PC 18:2_20:5

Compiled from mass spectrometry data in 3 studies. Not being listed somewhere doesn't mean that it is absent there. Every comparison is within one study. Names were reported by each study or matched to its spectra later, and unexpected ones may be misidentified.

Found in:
  blood plasma (Homo sapiens) | 2 studies
  blood (Homo sapiens) | 1 study
  liver (Mus musculus) | 1 study